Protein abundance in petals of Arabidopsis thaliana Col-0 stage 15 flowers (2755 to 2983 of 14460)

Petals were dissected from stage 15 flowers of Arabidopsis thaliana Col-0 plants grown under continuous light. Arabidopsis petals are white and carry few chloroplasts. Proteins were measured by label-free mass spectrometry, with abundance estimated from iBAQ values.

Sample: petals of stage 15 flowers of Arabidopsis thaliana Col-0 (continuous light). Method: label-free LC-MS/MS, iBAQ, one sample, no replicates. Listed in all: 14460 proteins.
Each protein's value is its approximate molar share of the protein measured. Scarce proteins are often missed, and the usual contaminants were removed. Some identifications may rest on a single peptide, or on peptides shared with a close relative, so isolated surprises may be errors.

{"rank": 2755, "symbol": "PDIL5-4", "protein": "Protein disulfide-isomerase 5-4", "amount (ppm)": 53}
{"rank": 2756, "symbol": "EXL3", "protein": "Protein EXORDIUM-like 3", "amount (ppm)": 53}
{"rank": 2757, "symbol": "GPP2", "protein": "(DL)-glycerol-3-phosphatase 2", "amount (ppm)": 53}
{"rank": 2758, "symbol": "TS2", "protein": "Threonine synthase 2, chloroplastic", "amount (ppm)": 53}
{"rank": 2759, "symbol": "TIG", "protein": "Trigger factor-like protein TIG, Chloroplastic", "amount (ppm)": 53}
{"rank": 2760, "symbol": "At1g55090", "protein": "Glutamine-dependent NAD(+) synthetase", "amount (ppm)": 53}
{"rank": 2761, "symbol": "CAD1", "protein": "Probable cinnamyl alcohol dehydrogenase 1", "amount (ppm)": 53}
{"rank": 2762, "symbol": "SEC6", "protein": "Exocyst complex component SEC6", "amount (ppm)": 53}
{"rank": 2763, "symbol": "LTP11", "protein": "Non-specific lipid-transfer protein 11", "amount (ppm)": 53}
{"rank": 2764, "symbol": "CRD1", "protein": "Magnesium-protoporphyrin IX monomethyl ester [oxidative] cyclase, chloroplastic", "amount (ppm)": 53}
{"rank": 2765, "symbol": "HPAT1", "protein": "Hydroxyproline O-arabinosyltransferase 1", "amount (ppm)": 53}
{"rank": 2766, "symbol": "At5g61970", "protein": "Signal recognition particle subunit SRP68", "amount (ppm)": 53}
{"rank": 2767, "symbol": "At1g51410", "protein": "NAD-dependent epimerase/dehydratase domain-containing protein", "amount (ppm)": 53}
{"rank": 2768, "symbol": "DEGP7", "protein": "Protease Do-like 7", "amount (ppm)": 53}
{"rank": 2769, "symbol": "TUBB8", "protein": "Tubulin beta-8 chain", "amount (ppm)": 53}
{"rank": 2770, "symbol": "NRPB5A", "protein": "DNA-directed RNA polymerases II and IV subunit 5A", "amount (ppm)": 53}
{"rank": 2771, "symbol": "LPAT2", "protein": "1-acyl-sn-glycerol-3-phosphate acyltransferase 2", "amount (ppm)": 53}
{"rank": 2772, "symbol": "At3g52920", "protein": "Uncharacterized protein At3g52920", "amount (ppm)": 53}
{"rank": 2773, "symbol": "At3g17770", "protein": "At3g17770", "amount (ppm)": 52}
{"rank": 2774, "symbol": "LPA3", "protein": "Protein LPA3", "amount (ppm)": 52}
{"rank": 2775, "symbol": "GGH3", "protein": "Probable gamma-glutamyl hydrolase 3", "amount (ppm)": 52}
{"rank": 2776, "symbol": "BCDH BETA1", "protein": "2-oxoisovalerate dehydrogenase subunit beta 1, mitochondrial", "amount (ppm)": 52}
{"rank": 2777, "symbol": "At3g20100", "protein": "Uncharacterized protein", "amount (ppm)": 52}
{"rank": 2778, "symbol": "At5g37475", "protein": "Eukaryotic translation initiation factor 3 subunit J", "amount (ppm)": 52}
{"rank": 2779, "symbol": "NCER2", "protein": "Neutral ceramidase 2", "amount (ppm)": 52}
{"rank": 2780, "symbol": "FYPP1", "protein": "Phytochrome-associated serine/threonine-protein phosphatase 1", "amount (ppm)": 52}
{"rank": 2781, "symbol": "At1g21680", "protein": "DPP6 N-terminal domain-like protein", "amount (ppm)": 52}
{"rank": 2782, "symbol": "AT2G47960", "protein": "", "amount (ppm)": 52}
{"rank": 2783, "symbol": "At5g19050", "protein": "Uncharacterized protein", "amount (ppm)": 52}
{"rank": 2784, "symbol": "TIM23-2", "protein": "Mitochondrial import inner membrane translocase subunit TIM23-2", "amount (ppm)": 52}
{"rank": 2785, "symbol": "EMB1187", "protein": "Probable ethanolamine kinase", "amount (ppm)": 52}
{"rank": 2786, "symbol": "At5g28740", "protein": "Uncharacterized protein", "amount (ppm)": 52}
{"rank": 2787, "symbol": "At1g79260", "protein": "Peroxynitrite isomerase Rv2717c", "amount (ppm)": 52}
{"rank": 2788, "symbol": "ARGAH1", "protein": "Arginase 1, mitochondrial", "amount (ppm)": 52}
{"rank": 2789, "symbol": "At1g28350", "protein": "Tyrosine--tRNA ligase 2, cytoplasmic", "amount (ppm)": 52}
{"rank": 2790, "symbol": "SSRP1", "protein": "FACT complex subunit SSRP1", "amount (ppm)": 52}
{"rank": 2791, "symbol": "PVA21", "protein": "Vesicle-associated protein 2-1", "amount (ppm)": 52}
{"rank": 2792, "symbol": "CALS9", "protein": "Callose synthase 9", "amount (ppm)": 52}
{"rank": 2793, "symbol": "At1g44820", "protein": "At1g44820", "amount (ppm)": 52}
{"rank": 2794, "symbol": "At3g14560", "protein": "AT3g14560/MIE1_6", "amount (ppm)": 52}
{"rank": 2795, "symbol": "IMDH2", "protein": "3-isopropylmalate dehydrogenase 2, chloroplastic", "amount (ppm)": 52}
{"rank": 2796, "symbol": "MPK4", "protein": "Mitogen-activated protein kinase 4", "amount (ppm)": 52}
{"rank": 2797, "symbol": "VCL1", "protein": "Protein VACUOLELESS1", "amount (ppm)": 52}
{"rank": 2798, "symbol": "At4g02530", "protein": "Thylakoid lumenal 16.5 kDa protein, chloroplastic", "amount (ppm)": 52}
{"rank": 2799, "symbol": "PEX11D", "protein": "Peroxisomal membrane protein 11D", "amount (ppm)": 51}
{"rank": 2800, "symbol": "PANK2", "protein": "Pantothenate kinase 2", "amount (ppm)": 51}
{"rank": 2801, "symbol": "GGAT2", "protein": "Glutamate--glyoxylate aminotransferase 2", "amount (ppm)": 51}
{"rank": 2802, "symbol": "GAT1", "protein": "Thioredoxin M3, chloroplastic", "amount (ppm)": 51}
{"rank": 2803, "symbol": "At1g65010", "protein": "Putative WEB family protein At1g65010, chloroplastic", "amount (ppm)": 51}
{"rank": 2804, "symbol": "HIR1", "protein": "Hypersensitive-induced response protein 1", "amount (ppm)": 51}
{"rank": 2805, "symbol": "SPMS", "protein": "Spermine synthase", "amount (ppm)": 51}
{"rank": 2806, "symbol": "At4g10440", "protein": "Probable methyltransferase PMT17", "amount (ppm)": 51}
{"rank": 2807, "symbol": "GGR", "protein": "Heterodimeric geranylgeranyl pyrophosphate synthase small subunit, chloroplastic", "amount (ppm)": 51}
{"rank": 2808, "symbol": "At1g05320", "protein": "Uncharacterized protein At1g05320", "amount (ppm)": 51}
{"rank": 2809, "symbol": "At3g04930", "protein": "Probable transcription factor At3g04930", "amount (ppm)": 51}
{"rank": 2810, "symbol": "ACLA-2", "protein": "ATP-citrate synthase alpha chain protein 2", "amount (ppm)": 51}
{"rank": 2811, "symbol": "PBL11", "protein": "Probable serine/threonine-protein kinase PBL11", "amount (ppm)": 51}
{"rank": 2812, "symbol": "At1g67680", "protein": "Signal recognition particle subunit SRP72", "amount (ppm)": 51}
{"rank": 2813, "symbol": "DRP3A", "protein": "Dynamin-related protein 3A", "amount (ppm)": 51}
{"rank": 2814, "symbol": "ALIS3", "protein": "ALA-interacting subunit 3", "amount (ppm)": 51}
{"rank": 2815, "symbol": "At4g20930", "protein": "Probable 3-hydroxyisobutyrate dehydrogenase, mitochondrial", "amount (ppm)": 51}
{"rank": 2816, "symbol": "At1g76810", "protein": "Translation initiation factor IF-2 like protein", "amount (ppm)": 51}
{"rank": 2817, "symbol": "AT2G04280", "protein": "", "amount (ppm)": 51}
{"rank": 2818, "symbol": "At1g27530", "protein": "Ubiquitin-fold modifier-conjugating enzyme 1", "amount (ppm)": 51}
{"rank": 2819, "symbol": "SEC15B", "protein": "Exocyst complex component SEC15B", "amount (ppm)": 51}
{"rank": 2820, "symbol": "CTL1", "protein": "Chitinase-like protein 1", "amount (ppm)": 51}
{"rank": 2821, "symbol": "PFP-BETA2", "protein": "Pyrophosphate--fructose 6-phosphate 1-phosphotransferase subunit beta 2", "amount (ppm)": 51}
{"rank": 2822, "symbol": "CML20", "protein": "Probable calcium-binding protein CML20", "amount (ppm)": 51}
{"rank": 2823, "symbol": "UBA2", "protein": "Ubiquitin-activating enzyme E1 2", "amount (ppm)": 51}
{"rank": 2824, "symbol": "At3g05280", "protein": "Protein YIP", "amount (ppm)": 51}
{"rank": 2825, "symbol": "AT5G40490", "protein": "", "amount (ppm)": 51}
{"rank": 2826, "symbol": "At1g15540", "protein": "2-oxoglutarate-dependent dioxygenase-like protein", "amount (ppm)": 51}
{"rank": 2827, "symbol": "QUA3", "protein": "Probable pectin methyltransferase QUA3", "amount (ppm)": 50}
{"rank": 2828, "symbol": "At1g72020", "protein": "TonB-dependent heme receptor A", "amount (ppm)": 50}
{"rank": 2829, "symbol": "FHY", "protein": "Bifunctional riboflavin kinase/FMN phosphatase", "amount (ppm)": 50}
{"rank": 2830, "symbol": "At1g48100", "protein": "Polygalacturonase At1g48100", "amount (ppm)": 50}
{"rank": 2831, "symbol": "AT5G47860", "protein": "", "amount (ppm)": 50}
{"rank": 2832, "symbol": "CAR10", "protein": "Protein C2-DOMAIN ABA-RELATED 10", "amount (ppm)": 50}
{"rank": 2833, "symbol": "CML42", "protein": "Calcium-binding protein CML42", "amount (ppm)": 50}
{"rank": 2834, "symbol": "RPS9", "protein": "Small ribosomal subunit protein uS9c", "amount (ppm)": 50}
{"rank": 2835, "symbol": "BON2", "protein": "Protein BONZAI 2", "amount (ppm)": 50}
{"rank": 2836, "symbol": "At5g60460", "protein": "Protein transport protein Sec61 subunit beta", "amount (ppm)": 50}
{"rank": 2837, "symbol": "UBC6", "protein": "Ubiquitin-conjugating enzyme E2 6", "amount (ppm)": 50}
{"rank": 2838, "symbol": "At1g29370", "protein": "GBF-interacting protein 1 N-terminal domain-containing protein", "amount (ppm)": 50}
{"rank": 2839, "symbol": "At1g29380", "protein": "Carbohydrate-binding X8 domain superfamily protein", "amount (ppm)": 50}
{"rank": 2840, "symbol": "BIG3", "protein": "Brefeldin A-inhibited guanine nucleotide-exchange protein 3", "amount (ppm)": 50}
{"rank": 2841, "symbol": "EXO70C2", "protein": "Exocyst complex component EXO70C2", "amount (ppm)": 50}
{"rank": 2842, "symbol": "LUT2", "protein": "Lycopene epsilon cyclase, chloroplastic", "amount (ppm)": 50}
{"rank": 2843, "symbol": "GWD3", "protein": "Phosphoglucan, water dikinase, chloroplastic", "amount (ppm)": 50}
{"rank": 2844, "symbol": "SKP1A", "protein": "SKP1-like protein 1A", "amount (ppm)": 50}
{"rank": 2845, "symbol": "BGAL9", "protein": "Beta-galactosidase 9", "amount (ppm)": 50}
{"rank": 2846, "symbol": "At3g28820", "protein": "Mediator of RNA polymerase II transcription subunit-like protein, putative (DUF1216)", "amount (ppm)": 50}
{"rank": 2847, "symbol": "DIR19", "protein": "Dirigent protein 19", "amount (ppm)": 50}
{"rank": 2848, "symbol": "UPF1", "protein": "Regulator of nonsense transcripts 1 homolog", "amount (ppm)": 50}
{"rank": 2849, "symbol": "HO1", "protein": "Heme oxygenase 1, chloroplastic", "amount (ppm)": 50}
{"rank": 2850, "symbol": "TRS130", "protein": "Trafficking protein particle complex II-specific subunit 130 homolog", "amount (ppm)": 50}
{"rank": 2851, "symbol": "CHMP1B", "protein": "ESCRT-related protein CHMP1B", "amount (ppm)": 50}
{"rank": 2852, "symbol": "WLIN2A", "protein": "LIM domain-containing protein WLIM2a", "amount (ppm)": 50}
{"rank": 2853, "symbol": "SNF4", "protein": "Sucrose nonfermenting 4-like protein", "amount (ppm)": 50}
{"rank": 2854, "symbol": "ERF1-1", "protein": "Eukaryotic peptide chain release factor subunit 1-1", "amount (ppm)": 50}
{"rank": 2855, "symbol": "SMD1A", "protein": "Small nuclear ribonucleoprotein SmD1a", "amount (ppm)": 50}
{"rank": 2856, "symbol": "AGD8", "protein": "Probable ADP-ribosylation factor GTPase-activating protein AGD8", "amount (ppm)": 50}
{"rank": 2857, "symbol": "OS9", "protein": "Protein OS-9 homolog", "amount (ppm)": 50}
{"rank": 2858, "symbol": "PRF3", "protein": "Profilin-3", "amount (ppm)": 50}
{"rank": 2859, "symbol": "LIL3.2", "protein": "Light-harvesting complex-like protein 3 isotype 2, chloroplastic", "amount (ppm)": 50}
{"rank": 2860, "symbol": "HCF164", "protein": "Thioredoxin-like protein HCF164, chloroplastic", "amount (ppm)": 50}
{"rank": 2861, "symbol": "At5g09620", "protein": "Octicosapeptide/Phox/Bem1p family protein", "amount (ppm)": 50}
{"rank": 2862, "symbol": "PHB2", "protein": "Prohibitin-2, mitochondrial", "amount (ppm)": 49}
{"rank": 2863, "symbol": "TOM5", "protein": "Mitochondrial import receptor subunit TOM5 homolog", "amount (ppm)": 49}
{"rank": 2864, "symbol": "PER47", "protein": "Peroxidase 47", "amount (ppm)": 49}
{"rank": 2865, "symbol": "VPS11", "protein": "Vacuolar protein-sorting-associated protein 11 homolog", "amount (ppm)": 49}
{"rank": 2866, "symbol": "AT5G03880", "protein": "", "amount (ppm)": 49}
{"rank": 2867, "symbol": "TMN2", "protein": "Transmembrane 9 superfamily member 2", "amount (ppm)": 49}
{"rank": 2868, "symbol": "RPL18", "protein": "Large ribosomal subunit protein uL18c", "amount (ppm)": 49}
{"rank": 2869, "symbol": "At4g32930", "protein": "Uncharacterized protein", "amount (ppm)": 49}
{"rank": 2870, "symbol": "IPK2a", "protein": "Inositol polyphosphate multikinase alpha", "amount (ppm)": 49}
{"rank": 2871, "symbol": "At4g14360", "protein": "Probable methyltransferase PMT3", "amount (ppm)": 49}
{"rank": 2872, "symbol": "At4g26210", "protein": "Copia-like retroelement pol polyprotein", "amount (ppm)": 49}
{"rank": 2873, "symbol": "GB1", "protein": "Guanine nucleotide-binding protein subunit beta", "amount (ppm)": 49}
{"rank": 2874, "symbol": "CSP3", "protein": "Cold shock domain-containing protein 3", "amount (ppm)": 49}
{"rank": 2875, "symbol": "At4g10140", "protein": "(thale cress) hypothetical protein", "amount (ppm)": 49}
{"rank": 2876, "symbol": "RPL18AD", "protein": "Large ribosomal subunit protein eL20w", "amount (ppm)": 49}
{"rank": 2877, "symbol": "UGT78D2", "protein": "Flavonol 3-O-glucosyltransferase", "amount (ppm)": 49}
{"rank": 2878, "symbol": "GSNAP", "protein": "Gamma-soluble NSF attachment protein", "amount (ppm)": 49}
{"rank": 2879, "symbol": "At4g30310", "protein": "FGGY carbohydrate kinase domain-containing protein", "amount (ppm)": 49}
{"rank": 2880, "symbol": "IQD31", "protein": "Protein IQ-DOMAIN 31", "amount (ppm)": 49}
{"rank": 2881, "symbol": "TOPP1", "protein": "Serine/threonine-protein phosphatase PP1 isozyme 1", "amount (ppm)": 49}
{"rank": 2882, "symbol": "At4g21110", "protein": "AT4g21110/F7J7_50", "amount (ppm)": 49}
{"rank": 2883, "symbol": "CPK21", "protein": "Calcium-dependent protein kinase 21", "amount (ppm)": 49}
{"rank": 2884, "symbol": "NRPB2", "protein": "DNA-directed RNA polymerase II subunit 2", "amount (ppm)": 49}
{"rank": 2885, "symbol": "GPX5", "protein": "Probable glutathione peroxidase 5", "amount (ppm)": 49}
{"rank": 2886, "symbol": "TET8", "protein": "Tetraspanin-8", "amount (ppm)": 49}
{"rank": 2887, "symbol": "At3g62310", "protein": "Probable pre-mRNA-splicing factor ATP-dependent RNA helicase DEAH2", "amount (ppm)": 49}
{"rank": 2888, "symbol": "At4g34480", "protein": "Glucan endo-1,3-beta-glucosidase 7", "amount (ppm)": 49}
{"rank": 2889, "symbol": "At5g53620", "protein": "DUF7725 domain-containing protein", "amount (ppm)": 49}
{"rank": 2890, "symbol": "CBSCBS2", "protein": "SNF1-related protein kinase regulatory subunit gamma-1-like", "amount (ppm)": 49}
{"rank": 2891, "symbol": "At2g45990", "protein": "Ribosomal RNA small subunit methyltransferase G", "amount (ppm)": 49}
{"rank": 2892, "symbol": "PDS", "protein": "15-cis-phytoene desaturase, chloroplastic/chromoplastic", "amount (ppm)": 49}
{"rank": 2893, "symbol": "At4g26790", "protein": "GDSL esterase/lipase At4g26790", "amount (ppm)": 49}
{"rank": 2894, "symbol": "FTSH8", "protein": "ATP-dependent zinc metalloprotease FTSH 8, chloroplastic", "amount (ppm)": 49}
{"rank": 2895, "symbol": "AT4G30996", "protein": "", "amount (ppm)": 49}
{"rank": 2896, "symbol": "AT4G15020", "protein": "", "amount (ppm)": 49}
{"rank": 2897, "symbol": "ENH1", "protein": "", "amount (ppm)": 49}
{"rank": 2898, "symbol": "At5g23920", "protein": "DUF7733 domain-containing protein", "amount (ppm)": 49}
{"rank": 2899, "symbol": "AHL3", "protein": "AT-hook motif nuclear-localized protein 3", "amount (ppm)": 48}
{"rank": 2900, "symbol": "At4g17085", "protein": "Membrane lipoprotein", "amount (ppm)": 48}
{"rank": 2901, "symbol": "OVA6", "protein": "Proline--tRNA ligase, chloroplastic/mitochondrial", "amount (ppm)": 48}
{"rank": 2902, "symbol": "SUN2", "protein": "SUN domain-containing protein 2", "amount (ppm)": 48}
{"rank": 2903, "symbol": "CARK1", "protein": "Receptor-like cytoplasmic kinase 1", "amount (ppm)": 48}
{"rank": 2904, "symbol": "ITPK4", "protein": "Inositol 1,3,4-trisphosphate 5/6-kinase 4", "amount (ppm)": 48}
{"rank": 2905, "symbol": "LSM4", "protein": "Sm-like protein LSM4", "amount (ppm)": 48}
{"rank": 2906, "symbol": "AP17", "protein": "AP-2 complex subunit sigma", "amount (ppm)": 48}
{"rank": 2907, "symbol": "SPT6", "protein": "Transcription elongation factor SPT6 homolog", "amount (ppm)": 48}
{"rank": 2908, "symbol": "HERK1", "protein": "Receptor-like protein kinase HERK 1", "amount (ppm)": 48}
{"rank": 2909, "symbol": "AAPT1", "protein": "Choline/ethanolaminephosphotransferase 1", "amount (ppm)": 48}
{"rank": 2910, "symbol": "SDR2b", "protein": "Short-chain dehydrogenase/reductase 2b", "amount (ppm)": 48}
{"rank": 2911, "symbol": "RPL31B", "protein": "Large ribosomal subunit protein eL31y", "amount (ppm)": 48}
{"rank": 2912, "symbol": "At2g27140", "protein": "At2g27140", "amount (ppm)": 48}
{"rank": 2913, "symbol": "At1g69340", "protein": "(thale cress) hypothetical protein", "amount (ppm)": 48}
{"rank": 2914, "symbol": "At1g06690", "protein": "Uncharacterized oxidoreductase At1g06690, chloroplastic", "amount (ppm)": 48}
{"rank": 2915, "symbol": "UBC7", "protein": "Ubiquitin-conjugating enzyme E2 7", "amount (ppm)": 48}
{"rank": 2916, "symbol": "SECA1", "protein": "Protein translocase subunit SECA1, chloroplastic", "amount (ppm)": 48}
{"rank": 2917, "symbol": "MLP28", "protein": "MLP-like protein 28", "amount (ppm)": 48}
{"rank": 2918, "symbol": "CAND7", "protein": "Protein CANDIDATE G-PROTEIN COUPLED RECEPTOR 7", "amount (ppm)": 48}
{"rank": 2919, "symbol": "At1g20880", "protein": "RNA-binding (RRM/RBD/RNP motifs) family protein", "amount (ppm)": 48}
{"rank": 2920, "symbol": "RPT2", "protein": "Root phototropism protein 2", "amount (ppm)": 48}
{"rank": 2921, "symbol": "At3g07300", "protein": "Translation initiation factor eIF2B subunit beta", "amount (ppm)": 48}
{"rank": 2922, "symbol": "At1g09150", "protein": "(thale cress) hypothetical protein", "amount (ppm)": 48}
{"rank": 2923, "symbol": "AT5G05480", "protein": "", "amount (ppm)": 48}
{"rank": 2924, "symbol": "TOC159", "protein": "Translocase of chloroplast 159, chloroplastic", "amount (ppm)": 48}
{"rank": 2925, "symbol": "At2g40020", "protein": "Nucleolar histone methyltransferase-related protein", "amount (ppm)": 48}
{"rank": 2926, "symbol": "MAP70.1", "protein": "Microtubule-associated protein 70-1", "amount (ppm)": 48}
{"rank": 2927, "symbol": "TIC22", "protein": "Protein TIC 22, chloroplastic", "amount (ppm)": 48}
{"rank": 2928, "symbol": "XXT2", "protein": "Xyloglucan 6-xylosyltransferase 2", "amount (ppm)": 48}
{"rank": 2929, "symbol": "ATS1", "protein": "Glycerol-3-phosphate acyltransferase, chloroplastic", "amount (ppm)": 48}
{"rank": 2930, "symbol": "PSD3", "protein": "Phosphatidylserine decarboxylase proenzyme 3", "amount (ppm)": 48}
{"rank": 2931, "symbol": "HY5", "protein": "Transcription factor HY5", "amount (ppm)": 48}
{"rank": 2932, "symbol": "At3g54760", "protein": "Dentin sialophosphoprotein-like protein", "amount (ppm)": 48}
{"rank": 2933, "symbol": "AT3G59870", "protein": "", "amount (ppm)": 48}
{"rank": 2934, "symbol": "At5g03460", "protein": "(thale cress) hypothetical protein", "amount (ppm)": 48}
{"rank": 2935, "symbol": "MIF2", "protein": "Mini zinc finger protein 2", "amount (ppm)": 47}
{"rank": 2936, "symbol": "CDKF-1", "protein": "Cyclin-dependent kinase F-1", "amount (ppm)": 47}
{"rank": 2937, "symbol": "PAHX", "protein": "Phytanoyl-CoA dioxygenase", "amount (ppm)": 47}
{"rank": 2938, "symbol": "AMPD", "protein": "AMP deaminase", "amount (ppm)": 47}
{"rank": 2939, "symbol": "DGK5", "protein": "Diacylglycerol kinase 5", "amount (ppm)": 47}
{"rank": 2940, "symbol": "NUP62", "protein": "Nuclear pore complex protein NUP62", "amount (ppm)": 47}
{"rank": 2941, "symbol": "HIPP39", "protein": "Heavy metal-associated isoprenylated plant protein 39", "amount (ppm)": 47}
{"rank": 2942, "symbol": "At1g26460", "protein": "Pentatricopeptide repeat-containing protein At1g26460, mitochondrial", "amount (ppm)": 47}
{"rank": 2943, "symbol": "PEX11C", "protein": "Peroxisomal membrane protein 11C", "amount (ppm)": 47}
{"rank": 2944, "symbol": "ICDH", "protein": "Peroxisomal isocitrate dehydrogenase [NADP]", "amount (ppm)": 47}
{"rank": 2945, "symbol": "KDSA2", "protein": "2-dehydro-3-deoxyphosphooctonate aldolase 2", "amount (ppm)": 47}
{"rank": 2946, "symbol": "At3g01250", "protein": "At3g01250", "amount (ppm)": 47}
{"rank": 2947, "symbol": "AT3G10460", "protein": "", "amount (ppm)": 47}
{"rank": 2948, "symbol": "AGAL2", "protein": "Alpha-galactosidase 2", "amount (ppm)": 47}
{"rank": 2949, "symbol": "At5g20660", "protein": "Zn-dependent exopeptidases superfamily protein", "amount (ppm)": 47}
{"rank": 2950, "symbol": "THA2", "protein": "Probable low-specificity L-threonine aldolase 2", "amount (ppm)": 47}
{"rank": 2951, "symbol": "At1g74260", "protein": "Probable phosphoribosylformylglycinamidine synthase, chloroplastic/mitochondrial", "amount (ppm)": 47}
{"rank": 2952, "symbol": "PTI11", "protein": "PTI1-like tyrosine-protein kinase 1", "amount (ppm)": 47}
{"rank": 2953, "symbol": "PP2AB2", "protein": "Serine/threonine protein phosphatase 2A 55 kDa regulatory subunit B beta isoform", "amount (ppm)": 47}
{"rank": 2954, "symbol": "BXL3", "protein": "Beta-D-xylosidase 3", "amount (ppm)": 47}
{"rank": 2955, "symbol": "PFD4", "protein": "Prefoldin subunit 4", "amount (ppm)": 47}
{"rank": 2956, "symbol": "RPS21C", "protein": "Small ribosomal subunit protein eS21y", "amount (ppm)": 47}
{"rank": 2957, "symbol": "RNP1", "protein": "Heterogeneous nuclear ribonucleoprotein 1", "amount (ppm)": 47}
{"rank": 2958, "symbol": "At3g09930", "protein": "GDSL esterase/lipase At3g09930", "amount (ppm)": 47}
{"rank": 2959, "symbol": "RABA1F", "protein": "Ras-related protein RABA1f", "amount (ppm)": 47}
{"rank": 2960, "symbol": "MAP1A", "protein": "Methionine aminopeptidase 1A", "amount (ppm)": 47}
{"rank": 2961, "symbol": "RH21", "protein": "DEAD-box ATP-dependent RNA helicase 21", "amount (ppm)": 46}
{"rank": 2962, "symbol": "At3g03980", "protein": "NADPH-dependent aldehyde reductase-like protein, chloroplastic", "amount (ppm)": 46}
{"rank": 2963, "symbol": "At4g22360", "protein": "SWIB complex BAF60b domain-containing protein", "amount (ppm)": 46}
{"rank": 2964, "symbol": "SR45", "protein": "Serine/arginine-rich splicing factor SR45", "amount (ppm)": 46}
{"rank": 2965, "symbol": "At1g28305", "protein": "S-protein homolog", "amount (ppm)": 46}
{"rank": 2966, "symbol": "MSSP2", "protein": "Monosaccharide-sensing protein 2", "amount (ppm)": 46}
{"rank": 2967, "symbol": "CPK11", "protein": "Calcium-dependent protein kinase 11", "amount (ppm)": 46}
{"rank": 2968, "symbol": "PDLP2", "protein": "Plasmodesmata-located protein 2", "amount (ppm)": 46}
{"rank": 2969, "symbol": "PFD1", "protein": "Prefoldin subunit 1", "amount (ppm)": 46}
{"rank": 2970, "symbol": "At5g17010", "protein": "D-xylose-proton symporter-like 2", "amount (ppm)": 46}
{"rank": 2971, "symbol": "At1g14820", "protein": "AT1G14820 protein", "amount (ppm)": 46}
{"rank": 2972, "symbol": "ISA3", "protein": "Isoamylase 3, chloroplastic", "amount (ppm)": 46}
{"rank": 2973, "symbol": "P4H10", "protein": "Probable prolyl 4-hydroxylase 10", "amount (ppm)": 46}
{"rank": 2974, "symbol": "PMDH2", "protein": "Malate dehydrogenase 2, peroxisomal", "amount (ppm)": 46}
{"rank": 2975, "symbol": "APK1", "protein": "Adenylyl-sulfate kinase 1, chloroplastic", "amount (ppm)": 46}
{"rank": 2976, "symbol": "GRXC5", "protein": "Glutaredoxin-C5, chloroplastic", "amount (ppm)": 46}
{"rank": 2977, "symbol": "At4g16180", "protein": "Uncharacterized protein", "amount (ppm)": 46}
{"rank": 2978, "symbol": "AT3G57220", "protein": "", "amount (ppm)": 46}
{"rank": 2979, "symbol": "At2g20050/At2g20040", "protein": "Protein phosphatase 2C and cyclic nucleotide-binding/kinase domain-containing protein", "amount (ppm)": 46}
{"rank": 2980, "symbol": "At1g73180", "protein": "Eukaryotic translation initiation factor 2A", "amount (ppm)": 46}
{"rank": 2981, "symbol": "RRA3", "protein": "Arabinosyltransferase RRA3", "amount (ppm)": 46}
{"rank": 2982, "symbol": "BIO2", "protein": "Biotin synthase, mitochondrial", "amount (ppm)": 46}
{"rank": 2983, "symbol": "GSTF12", "protein": "Glutathione S-transferase F12", "amount (ppm)": 46}